# FA 12:1;DC

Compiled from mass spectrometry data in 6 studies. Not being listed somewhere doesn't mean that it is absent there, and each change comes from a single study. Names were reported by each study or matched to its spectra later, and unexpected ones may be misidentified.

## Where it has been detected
blood plasma (Homo sapiens) — 4 studies
cecal content (Rattus norvegicus) — 1 study
heart (Sus scrofa) — 1 study